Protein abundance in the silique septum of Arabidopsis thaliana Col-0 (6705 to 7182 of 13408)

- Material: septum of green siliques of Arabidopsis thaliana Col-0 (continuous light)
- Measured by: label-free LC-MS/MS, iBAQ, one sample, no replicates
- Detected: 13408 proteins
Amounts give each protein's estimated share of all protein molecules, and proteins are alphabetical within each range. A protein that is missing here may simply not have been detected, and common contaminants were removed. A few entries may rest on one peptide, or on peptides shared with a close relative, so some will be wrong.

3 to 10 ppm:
- AAA1 – Katanin p60 ATPase-containing subunit A1
- AAE11 – Butyrate--CoA ligase AAE11, peroxisomal
- ABA4 – Protein ABA DEFICIENT 4, chloroplastic
- ABCB21 – ABC transporter B family member 21
- ABCC5 – ABC transporter C family member 5
- ABCE1 – ABC transporter E family member 1
- ABI1 – Protein phosphatase 2C 56
- AGD2 – Probable aldo-keto reductase 2
- AGL18 – Agamous-like MADS-box protein AGL18
- AHL20 – AT-hook motif nuclear-localized protein 20
- AHP3 – Histidine-containing phosphotransfer protein 3
- AHP5 – Histidine-containing phosphotransfer protein 5
- AIP2 – E3 ubiquitin-protein ligase AIP2
- ALA2 – Phospholipid-transporting ATPase 2
- ALIS1 – ALA-interacting subunit 1
- ALP1 – Protein ANTAGONIST OF LIKE HETEROCHROMATIN PROTEIN 1
- ALPHA-ADR – AP-2 complex subunit alpha-1
- AMT1-2 – Ammonium transporter 1 member 2
- ANNAT7 – Annexin D7
- APC2 – Calcium-dependent mitochondrial ATP-magnesium/phosphate carrier protein 2
- APR2 – 5'-adenylylsulfate reductase 2, chloroplastic
- ARAC10 – Rac-like GTP-binding protein ARAC10
- ARASP – Membrane metalloprotease ARASP, chloroplastic
- ARI5 – Probable E3 ubiquitin-protein ligase ARI5
- ARID6 – AT-rich interactive domain-containing protein 6
- ARP9 – Actin-related protein 9
- ARPC1A – Actin-related protein 2/3 complex subunit 1A
- ASG2 – Protein ALTERED SEED GERMINATION 2
- At1g01305 – Uncharacterized protein
- At1g02160 – CHCH domain-containing protein
- At1g02270 – Uncharacterized calcium-binding protein At1g02270
- At1g06010 – Basic leucine zipper/W2 domain protein
- At1g07450 – Tropinone reductase homolog At1g07450
- At1g07830 – Large ribosomal subunit protein uL29m
- At1g09160 – Probable protein phosphatase 2C 5
- At1g09890 – rhamnogalacturonan endolyase
- At1g09910 – rhamnogalacturonan endolyase
- At1g13990 – AT4g27310/M4I22_120
- At1g14310 – F14L17.7 protein
- At1g17640 – RRM domain-containing protein
- At1g18440 – Peptidyl-tRNA hydrolase, chloroplastic
- At1g19370 – F18O14.9
- At1g19500 – Uncharacterized protein
- At1g19690 – At1g19690
- At1g20120 – GDSL esterase/lipase At1g20120
- At1g20370 – F14O10.3 protein
- At1g22630 – Uncharacterized protein
- At1g22660 – Polynucleotide adenylyltransferase family protein
- At1g22750 – Transmembrane protein
- At1g23500 – GDSL esterase/lipase At1g23500
- At1g23600 – Expressed protein
- At1g23890 – NHL domain-containing protein
- At1g26761 – Arabinanase/levansucrase/invertase
- At1g27000 – At1g27000/T7N9_6
- At1g27430 – GYF domain-containing protein
- At1g27595 – Symplekin
- AT1G28760
- At1g32460 – F5D14.24 protein
- At1g43860 – At1g43860
- At1g44960 – SNARE associated Golgi protein family
- At1g45015 – MD-2-related lipid recognition domain-containing protein
- At1g48950 – Uncharacterized protein
- At1g51035 – Uncharacterized protein
- At1g51580 – (thale cress) hypothetical protein
- At1g53645 – Uncharacterized protein At1g53645
- At1g54610 – Probable serine/threonine-protein kinase At1g54610
- At1g55360 – Uncharacterized protein At1g55360
- At1g55450 – S-adenosyl-L-methionine-dependent methyltransferases superfamily protein
- At1g56140 – Probable LRR receptor-like serine/threonine-protein kinase At1g56140
- At1g60620 – DNA-directed RNA polymerases I and III subunit RPAC1
- At1g60690 – Probable aldo-keto reductase 3
- At1g61690 – At1g61690
- At1g62730 – At1g62730
- At1g62780 – Dimethylallyl, adenosine tRNA methylthiotransferase
- At1g63810 – Nucleolar protein
- At1g65220 – W2 domain-containing protein
- At1g65950 – Protein kinase superfamily protein
- At1g67325 – RanBP2-type zinc finger protein At1g67325
- At1g67420 – Zn-dependent exopeptidases superfamily protein
- At1g67900 – BTB/POZ domain-containing protein At1g67900
- At1g68185 – Ubiquitin-like superfamily protein
- At1g71350 – At1g71350
- At1g71750 – Hypoxanthine phosphoribosyltransferase
- At1g73170 – P-loop containing nucleoside triphosphate hydrolases superfamily protein
- At1g73200 – SMP-LTD domain-containing protein
- At1g75140 – Uncharacterized membrane protein At1g75140
- At1g76065 – LYR motif-containing protein 2
- At1g77930 – J domain-containing protein
- At2g01070 – Lung seven transmembrane receptor family protein
- At2g01460 – P-loop containing nucleoside triphosphate hydrolases superfamily protein
- At2g01870 – At2g01870
- At2g05260 – (thale cress) hypothetical protein
- At2g15220 – Plant basic secretory protein (BSP) family protein
- At2g18090 – PHD finger family protein / SWIB complex BAF60b domain-containing protein / GYF domain-containing protein
- At2g18910 – Hydroxyproline-rich glycoprotein family protein
- At2g21465 – Defensin-like protein 291
- At2g23940 – Transmembrane protein
- At2g25520 – Probable sugar phosphate/phosphate translocator At2g25520
- At2g25720 – Uncharacterized protein
- At2g26920 – (thale cress) hypothetical protein
- At2g27090 – At2g27090
- At2g28360 – SIT4 phosphatase-associated family protein
- At2g30270 – Protein LURP-one-related 7
- At2g30710 – Expressed protein
- At2g31340 – Emb1381
- At2g39500 – Transmembrane protein
- At2g40815 – Calcium-dependent lipid-binding (CaLB domain) family protein
- At2g41945 – (thale cress) hypothetical protein
- At2g44200 – At2g44200/F6E13.34
- At2g44710 – RNA-binding (RRM/RBD/RNP motifs) family protein
- At2g46560 – Uncharacterized protein At2g46560
- At2g47370 – Calcium-dependent phosphotriesterase superfamily protein
- At3g03305 – Putative metallophosphoesterase At3g03305
- At3g04490 – Exportin-4
- At3g04890 – AT3G04890 protein
- At3g05850 – (thale cress) hypothetical protein
- At3g06270 – Probable protein phosphatase 2C 35
- At3g07565 – Myb-like domain-containing protein
- At3g07790 – (thale cress) hypothetical protein
- At3g08960 – ARM repeat superfamily protein
- At3g11620 – Alpha/beta-Hydrolases superfamily protein
- At3g12590 – Uncharacterized protein
- At3g12640 – RNA binding (RRM/RBD/RNP motifs) family protein
- At3g15710 – signal peptidase I
- At3g17300 – (thale cress) hypothetical protein
- At3g19870 – AP-5 complex subunit beta-like protein
- At3g21610 – Acid phosphatase/vanadium-dependent haloperoxidase-related protein
- At3g23760 – (thale cress) hypothetical protein
- At3g23900 – RNA recognition motif (RRM)-containing protein
- At3g24180 – Non-lysosomal glucosylceramidase
- At3g24190 – AT3g24190/MUJ8_17
- At3g25120 – At2g45250
- At3g27050 – AT3g27050/MOJ10_14
- At3g27325 – GPI inositol-deacylase
- At3g27700 – Zinc finger CCCH domain-containing protein 41
- At3g29010 – BPL/LPL catalytic domain-containing protein
- At3g29635 – Anthocyanin acyltransferase-like protein
- At3g44150 – Expp1 protein
- At3g45620 – Transducin/WD40 repeat-like superfamily protein
- At3g47120 – Zinc finger CCCH domain-containing protein 42
- At3g47610 – (thale cress) hypothetical protein
- AT3G48050
- At3g49601 – Pre-mRNA-splicing factor
- At3g51980 – Nucleotide exchange factor Fes1 domain-containing protein
- At3g52120 – SURP and G-patch domain-containing protein 1-like protein
- At3g52390 – At3g52390
- At3g54130 – Ataxin-3 homolog
- At3g57340 – J domain-containing protein
- At3g58030 – E3 ubiquitin-protein ligase RMA
- At3g59630 – 2-(3-amino-3-carboxypropyl)histidine synthase subunit 2
- At3g61480 – Quinoprotein amine dehydrogenase, beta chain-like RIC1-like guanyl-nucleotide exchange factor
- At3g62810 – (thale cress) hypothetical protein
- At3g63390 – Uncharacterized protein At3g63390
- At4g04614 – At4g04614
- At4g10430 – TMPIT-like protein
- At4g12600 – Ribosomal protein L7Ae/L30e/S12e/Gadd45 family protein
- At4g12840 – GTPase Der (DUF707)
- At4g12890 – At4g12890
- At4g13220 – AT4G13220 protein
- At4g13730 – Ypt/Rab-GAP domain of gyp1p superfamily protein
- AT4G16100
- AT4G16200
- At4g16230 – GDSL esterase/lipase At4g16230
- At4g16710 – (thale cress) hypothetical protein
- At4g16770 – AT4G16770 protein
- At4g17540 – Uncharacterized protein
- At4g18070 – AT4G18070 protein
- At4g18460 – D-aminoacyl-tRNA deacylase
- At4g21010 – Transcription initiation factor IIE subunit beta
- At4g22000 – (thale cress) hypothetical protein
- At4g23420 – NAD(P)-binding Rossmann-fold superfamily protein
- At4g24880 – Snurportin-1
- At4g25040 – CASP-like protein 1F1
- At4g27350 – Membrane lipoprotein lipid attachment site-like protein, putative (DUF1223)
- At4g28070 – AFG1-like ATPase family protein
- At4g28260 – At4g28260
- AT4G30720
- At4g31570 – Nucleoporin
- At4g31930 – Mitochondrial glycoprotein family protein
- At4g33400 – Dem-like protein
- At4g36610 – (thale cress) hypothetical protein
- At4g36680 – Small ribosomal subunit protein mL103 (rPPR7)
- At4g37090 – Uncharacterized protein
- At4g38760 – Uncharacterized protein AT4g38760
- At4g39840 – Cell wall integrity/stress response component-like protein
- At4g40050 – Signal transducer, putative (DUF3550/UPF0682)
- At5g04060 – Probable methyltransferase PMT7
- At5g05020 – Pollen Ole e 1 allergen and extensin family protein
- At5g06440 – AT5G06440 protein
- At5g09300 – 2-oxoisovalerate dehydrogenase subunit alpha 2, mitochondrial
- At5g10020 – Probable inactive receptor kinase At5g10020
- At5g10070 – 18S rRNA aminocarboxypropyltransferase
- At5g10620 – Putative RNA methyltransferase At5g10620
- At5g11700 – Uncharacterized protein At5g11700
- AT5G16520
- At5g17610 – Uncharacterized protein At5g17610
- AT5G17910
- At5g19850 – AB hydrolase-1 domain-containing protein
- AT5G22870
- At5g25280 – (thale cress) hypothetical protein
- At5g26610 – At5g26610
- At5g27290 – Stress regulated protein
- At5g36659 – ECA1 gametogenesis related family protein
- At5g37070 – (thale cress) hypothetical protein
- At5g37710 – Alpha/beta-Hydrolases superfamily protein
- AT5G38600
- AT5G42000
- At5g42567 – Inhibitor/lipid-transfer protein/seed storage 2S albumin superfamily protein (DUF784)
- At5g43260 – Chaperone protein dnaJ-like protein
- At5g43745 – Putative ion channel POLLUX-like 2
- At5g44550 – CASP-like protein 1B1
- At5g45510 – Probable disease resistance protein At5g45510
- At5g48660 – Endoplasmic reticulum transmembrane protein
- At5g48680 – At5g48680
- At5g49530 – SIN-like family protein
- AT5G50310
- AT5G50650
- At5g51180 – DUF676 domain-containing protein
- At5g51220 – Uncharacterized protein At5g51220
- AT5G51260
- At5g53310 – (thale cress) hypothetical protein
- At5g54830 – Cytochrome b561, DM13 and DOMON domain-containing protein At5g54830
- At5g55410 – (thale cress) hypothetical protein
- At5g56530 – Neprosin PEP catalytic domain-containing protein
- At5g57910 – (thale cress) hypothetical protein
- At5g57950 – PDZ domain-containing protein
- AT5G57960
- At5g58950 – At5g58950
- At5g59210 – Myosin heavy chain-like protein
- At5g59700 – Probable receptor-like protein kinase At5g59700
- At5g62290 – Chloride conductance regulatory protein ICln
- At5g63010 – Diphthine methyltransferase
- At5g63250 – X8 domain-containing protein
- At5g64500 – Probable sphingolipid transporter spinster homolog 2
- At5g64730 – WD repeat domain-containing protein 83
- At5g64830 – Programmed cell death protein 2 C-terminal domain-containing protein
- At5g65685 – starch synthase
- ATG8B – Autophagy-related protein 8b
- ATJ16 – Chaperone protein dnaJ 16
- ATTI2 – Defensin-like protein 193
- AUG4 – AUGMIN subunit 4
- B''ALPHA – Serine/threonine protein phosphatase 2A regulatory subunit B''alpha
- B'DELTA – Serine/threonine protein phosphatase 2A 55 kDa regulatory subunit B' delta isoform
- BAG3 – BAG family molecular chaperone regulator 3
- BAHD1 – BAHD acyltransferase At5g47980
- BASS4 – Probable sodium/metabolite cotransporter BASS4, chloroplastic
- BBD2 – Bifunctional nuclease 2
- BBR – E3 ubiquitin ligase BIG BROTHER-related
- BET11 – Bet1-like SNARE 1-1
- BET12 – Bet1-like SNARE 1-2
- BGAL12 – Beta-galactosidase 12
- BGAL3 – Beta-galactosidase 3
- BIA1 – BAHD acyltransferase BIA1
- BLH10 – BEL1-like homeodomain protein 10
- BLOS2 – Biogenesis of lysosome-related organelles complex 1 subunit 2
- BRIZ2 – BRAP2 RING ZnF UBP domain-containing protein 2
- BSH – Chromatin structure-remodeling complex protein BSH
- CAO – Signal recognition particle 43 kDa protein, chloroplastic
- CAR6 – Protein C2-DOMAIN ABA-RELATED 6
- CBSCBSPB2 – CBS domain-containing protein CBSCBSPB2
- CBSDUF3 – DUF21 domain-containing protein At2g14520
- CCB2 – Protein COFACTOR ASSEMBLY OF COMPLEX C SUBUNIT B CCB2, chloroplastic
- CDA6 – Cytidine deaminase 6
- CDS1 – Phosphatidate cytidylyltransferase 1
- CEPR1 – Receptor protein-tyrosine kinase CEPR1
- CESA7 – Cellulose synthase A catalytic subunit 7 [UDP-forming]
- CINV2 – Alkaline/neutral invertase CINV2
- CKA1 – Casein kinase II subunit alpha-1
- CLAMT – Carlactonoate CLA methyltransferase
- CLC-D – Chloride channel protein CLC-d
- CLT1 – Protein CLT1, chloroplastic
- CML24 – Calcium-binding protein CML24
- COP10 – Constitutive photomorphogenesis protein 10
- COQ5 – 2-methoxy-6-polyprenyl-1,4-benzoquinol methylase, mitochondrial
- CP2 – 2-oxoglutarate and iron-dependent oxygenase domain-containing protein CP2
- CPK28 – Calcium-dependent protein kinase 28
- CPK6 – Calcium-dependent protein kinase 6
- CPL1 – RNA polymerase II C-terminal domain phosphatase-like 1
- CPLS1 – ATP-dependent Clp protease adapter protein CLPS1, chloroplastic
- CRK9 – Putative cysteine-rich receptor-like protein kinase 9
- CRR42 – Protein CHLORORESPIRATORY REDUCTION 42, chloroplastic
- CRRSP26 – Cysteine-rich repeat secretory protein 26
- CRWN2 – Protein CROWDED NUCLEI 2
- CSLB4 – Cellulose synthase-like protein B4
- CXIP4 – CAX-interacting protein 4
- CYP71A12 – Cytochrome P450 71A12
- CYP71B23 – Cytochrome P450 71B23
- CYP75B1 – Flavonoid 3'-monooxygenase
- CYP79B3 – Tryptophan N-monooxygenase 2
- CYP81F4 – Cytochrome P450 81F4
- D6PKL1 – Serine/threonine-protein kinase D6PKL1
- DBR4 – Double-stranded RNA-binding protein 4
- DDB1B – DNA damage-binding protein 1b
- DET2 – Steroid 5-alpha-reductase DET2
- DOX2 – Alpha-dioxygenase 2
- DRT111 – DNA-damage-repair/toleration protein 111
- DUF7 – DUF724 domain-containing protein 7
- DWA2 – WD repeat-containing protein DWA2
- EDA2 – Probable serine protease EDA2
- EDA30 – Protein EMBRYO SAC DEVELOPMENT ARREST 30
- ELP1 – Elongator complex protein 1
- ENAP1 – Trihelix transcription factor ENAP1
- ENT3 – Equilibrative nucleotide transporter 3
- EPS1 – Protein ENHANCED PSEUDOMONAS SUSCEPTIBILITY 1
- EPSIN3 – Clathrin interactor EPSIN 3
- ESD4 – Ubiquitin-like-specific protease ESD4
- ESP4
- FAO3 – Long-chain-alcohol oxidase FAO3
- FATB – Palmitoyl-acyl carrier protein thioesterase, chloroplastic
- FHY1 – Flavin mononucleotide hydrolase 1, chloroplatic
- FIS1B – Mitochondrial fission 1 protein B
- FKGP – Bifunctional fucokinase/GDP-fucose pyrophosphorylase
- FOX2 – Berberine bridge enzyme-like 4
- FPA – Flowering time control protein FPA
- GC2 – Golgin candidate 2
- GGH1 – Gamma-glutamyl hydrolase 1
- GLE1 – mRNA export factor GLE1
- GN – ARF guanine-nucleotide exchange factor GNOM
- GPAT4 – Glycerol-3-phosphate 2-O-acyltransferase 4
- GSTU10 – Glutathione S-transferase U10
- GULLO2 – L-gulonolactone oxidase 2
- GULLO6 – Probable L-gulonolactone oxidase 6
- HCS1 – Biotin--protein ligase 1, chloroplastic
- HEMA2 – Glutamyl-tRNA reductase 2, chloroplastic
- HMGA – HMG-Y-related protein A
- HMGB7 – High mobility group B protein 7
- HSCB – Iron-sulfur cluster co-chaperone protein HscB homolog
- HSFA1B – Heat stress transcription factor A-1b
- HSP21.7 – 21.7 kDa class VI heat shock protein
- HSP90-4 – Heat shock protein 90-4
- HTD1 – Protein HEAT STRESS TOLERANT DWD 1
- HUA1 – Zinc finger CCCH domain-containing protein 37
- ICR3 – Interactor of constitutive active ROPs 3
- INVH – Probable alkaline/neutral invertase A, chloroplastic
- ITN1 – Ankyrin repeat-containing protein ITN1
- KCS1 – 3-ketoacyl-CoA synthase 1
- KNAT7 – Homeobox protein knotted-1-like 7
- LARP1A – La-related protein 1A
- LBO1 – Protein LATERAL BRANCHING OXIDOREDUCTASE 1
- LCMT1 – Leucine carboxyl methyltransferase 1 homolog
- LHP1 – Chromo domain-containing protein LHP1
- LHT2 – Lysine histidine transporter 2
- LOG1 – Cytokinin riboside 5'-monophosphate phosphoribohydrolase LOG1
- LOG2 – Probable E3 ubiquitin-protein ligase LOG2
- LRX2 – Leucine-rich repeat extensin-like protein 2
- MANP – Putative mannan endo-1,4-beta-mannosidase P
- MAP65-6 – 65-kDa microtubule-associated protein 6
- MAP70.1 – Microtubule-associated protein 70-1
- MED23 – Mediator of RNA polymerase II transcription subunit 23
- MED25 – Mediator of RNA polymerase II transcription subunit 25
- MED27 – Mediator of RNA polymerase II transcription subunit 27
- MED32 – Mediator of RNA polymerase II transcription subunit 32
- MES17 – Methylesterase 17
- MES6 – Putative methylesterase 6
- ML1 – Protein MEI2-like 1
- MOR1 – Protein MOR1
- MOS1 – Protein MODIFIER OF SNC1 1
- MPK16 – Mitogen-activated protein kinase 16
- MRE11 – Double-strand break repair protein MRE11
- MRS2-2 – Magnesium transporter MRS2-2
- MSSP1 – Monosaccharide-sensing protein 1
- MTERF2 – Transcription termination factor MTERF2, chloroplastic
- MURE – UDP-N-acetylmuramoyl-L-alanyl-D-glutamate--2,6-diaminopimelate ligase MurE homolog, chloroplastic
- MYOB1 – Myosin-binding protein 1
- NDX1 – Protein NEOXANTHIN-DEFICIENT 1
- NERD – Zinc finger CCCH domain-containing protein 19
- NFD2 – Protein NUCLEAR FUSION DEFECTIVE 2
- NFD5 – Small ribosomal subunit protein mS77 (rPPR2)
- NPF6.4 – Protein NRT1/ PTR FAMILY 6.4
- NPGR2 – Protein NPGR2
- NPQ6
- NPY5 – Phototropic-responsive NPH3 family protein NPY5
- NRT3.1 – High-affinity nitrate transporter 3.1
- NSH5 – Nucleoside hydrolase 5
- NSL1 – MACPF domain-containing protein NSL1
- NUDT11 – Nudix hydrolase 11
- NUDT16 – Nudix hydrolase 16, mitochondrial
- NUP88 – Nuclear pore complex protein NUP88
- OCT5 – Organic cation/carnitine transporter 5
- OFUT39 – O-fucosyltransferase 39
- OM64 – Outer envelope protein 64, mitochondrial
- OTU4 – OVARIAN TUMOR DOMAIN-containing deubiquitinating enzyme 4
- P67 – Pentatricopeptide repeat-containing protein At4g16390, chloroplastic
- PAPS4 – Nuclear poly(A) polymerase 4
- PAT07 – Probable protein S-acyltransferase 7
- PAT10 – Protein S-acyltransferase 10
- PBL5 – Probable serine/threonine-protein kinase PBL5
- PCMP-H16 – Pentatricopeptide repeat-containing protein At5g04780, mitochondrial
- PCMP-H5 – Pentatricopeptide repeat-containing protein At4g37170
- PDP1 – PWWP domain-containing protein 1
- PER38 – Peroxidase 38
- PEX6 – Peroxisomal ATPase PEX6
- PGL1 – Probable 6-phosphogluconolactonase 1
- PLMT – Phosphatidyl-N-methylethanolamine N-methyltransferase
- PME58 – Probable pectinesterase/pectinesterase inhibitor 58
- PMEI10 – Pectinesterase inhibitor 10
- PNSB5 – Photosynthetic NDH subunit of subcomplex B 5, chloroplastic
- PP2A15 – F-box protein PP2-A15
- PPR336 – Small ribosomal subunit protein mS86 (rPPR1)
- PRA1H – PRA1 family protein H
- PROT2 – Proline transporter 2
- PRT6 – E3 ubiquitin-protein ligase PRT6
- PSK3 – Phytosulfokines 3
- PTAC6 – PLASTID TRANSCRIPTIONALLY ACTIVE protein 6, chloroplastic
- PUB42 – Putative U-box domain-containing protein 42
- PUMP2 – Mitochondrial uncoupling protein 2
- PYG7 – Tetratricopeptide repeat domain-containing protein PYG7, chloroplastic
- QQT1 – GPN-loop GTPase QQT1
- QSOX1 – Sulfhydryl oxidase 1
- RABA2D – Ras-related protein RABA2d
- RACK1B – Small ribosomal subunit protein RACK1y
- RAF20 – RAF-like serine/threonine-protein kinase 20
- RBL18 – Rhomboid-like protein 18
- RBP47B – Polyadenylate-binding protein RBP47B
- RBR1 – Retinoblastoma-related protein 1
- RKL1 – Probable inactive receptor kinase At1g48480
- RLP4 – Receptor-like protein 4
- rpoB – DNA-directed RNA polymerase subunit beta
- RPP5 – Disease resistance protein RPP5
- RPS12 – Small ribosomal subunit protein uS12m
- rps12-A – Small ribosomal subunit protein uS12cz/uS12cy
- RPS15AE – Small ribosomal subunit protein uS8my
- RRP45B – Exosome complex component RRP45B
- S40-1 – Protein S40-1
- SAE1A – SUMO-activating enzyme subunit 1A
- SAP11 – Zinc finger AN1 and C2H2 domain-containing stress-associated protein 11
- SBT2.3 – Subtilisin-like protease SBT2.3
- SCI1 – Style cell-cycle inhibitor 1
- SCPL47 – Serine carboxypeptidase-like 47
- SIZ1 – E3 SUMO-protein ligase SIZ1
- SKIP16 – F-box protein SKIP16
- SKIP22 – F-box protein SKIP22
- SKL2 – Probable inactive shikimate kinase like 2, chloroplastic
- SNL3 – Paired amphipathic helix protein Sin3-like 3
- SPL1 – Squamosa promoter-binding-like protein 1
- SPP3A – Probable sucrose-phosphatase 3a
- SPPL2 – Signal peptide peptidase-like 2
- SPT – Transcription factor SPATULA
- SPY – Probable UDP-N-acetylglucosamine--peptide N-acetylglucosaminyltransferase SPINDLY
- SRF8 – Protein STRUBBELIG-RECEPTOR FAMILY 8
- STY8 – Serine/threonine-protein kinase STY8
- SUGTL3 – Sugar transporter ERD6-like 2
- SWAP1 – SUPPRESSOR-OF-WHITE-APRICOT/SURP RNA-binding domain containing protein 1
- SWI3B – SWI/SNF complex subunit SWI3B
- SYP122 – Syntaxin-122
- SYP21 – Syntaxin-21
- TAF6 – Transcription initiation factor TFIID subunit 6
- TCX5 – Protein tesmin/TSO1-like CXC 5
- TET2 – Tetraspanin-2
- TFIIB2 – Transcription initiation factor IIB-2
- TGH – G patch domain-containing protein TGH
- THO2 – THO complex subunit 2
- THO3 – THO complex subunit 3
- THO7B – THO complex subunit 7B
- TOPP5 – Serine/threonine-protein phosphatase PP1 isozyme 5
- TPS9 – Probable alpha,alpha-trehalose-phosphate synthase [UDP-forming] 9
- TRZ3 – tRNase Z TRZ3, mitochondrial
- UBP26 – Ubiquitin carboxyl-terminal hydrolase 26
- UGT72D1 – UDP-glycosyltransferase 72D1
- UGT84A4 – UDP-glycosyltransferase 84A4
- UKL3 – Uridine kinase-like protein 3
- UPL1 – E3 ubiquitin-protein ligase UPL1
- UPL6 – E3 ubiquitin-protein ligase UPL6
- VAMP724 – Vesicle-associated membrane protein 724
- VIP5 – Protein RTF1 homolog
- VPS37-1 – Vacuolar protein-sorting-associated protein 37 homolog 1
- VPS37-2 – Vacuolar protein-sorting-associated protein 37 homolog 2
- VSR2 – Vacuolar-sorting receptor 2
- WAP – WPP domain-associated protein
- WDL4 – Protein WVD2-like 4
- WEL3 – Protein WEAK CHLOROPLAST MOVEMENT UNDER BLUE LIGHT-like 3
- WSD1 – Wax ester synthase/diacylglycerol acyltransferase 1
- XEG113 – Arabinosyltransferase XEG113
- XPB2 – General transcription and DNA repair factor IIH helicase/translocase subunit XPB2
- XTH12 – Probable xyloglucan endotransglucosylase/hydrolase protein 12
- XTH23 – Probable xyloglucan endotransglucosylase/hydrolase protein 23
- XXT1 – Xyloglucan 6-xylosyltransferase 1
- XXT2 – Xyloglucan 6-xylosyltransferase 2